## TG 20:4_32:0

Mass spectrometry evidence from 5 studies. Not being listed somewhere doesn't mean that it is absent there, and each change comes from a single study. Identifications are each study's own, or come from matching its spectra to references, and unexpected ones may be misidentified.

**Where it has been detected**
* 786-O xenograft tumor (Homo sapiens with Mus musculus) | 1 study
* blood serum (Homo sapiens) | 1 study
* blood plasma (Homo sapiens) | 1 study
* breast cancer cell lines (Homo sapiens) | 1 study
* EO771 cells (Mus musculus) | 1 study

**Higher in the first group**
* EDTA blood plasma of adults | acute COVID-19 (at hospital admission) vs healthy controls | 1.8x (n=28)
* EDTA blood plasma of adults | 6 months after COVID-19 hospitalization vs healthy controls | 1.6x (n=28)